## Methyl salicylate

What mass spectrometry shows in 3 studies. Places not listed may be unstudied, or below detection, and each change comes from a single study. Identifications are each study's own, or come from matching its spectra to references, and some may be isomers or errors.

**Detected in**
* bud (Lycium barbarum) — 1 study
* leaf (Triticum aestivum) — 1 study
* leaf (Triticum aestivum with Zymoseptoria tritici) — 1 study

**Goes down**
* leaf essential oil of Piper betle | P. betle 'melayu' vs 'india' variant | 8.2× (n=6)
* third leaves of Triticum aestivum cv. Alixan plants | Zymoseptoria tritici inoculated vs mock-inoculated, 3 days after inoculation | 1.7× (n=9)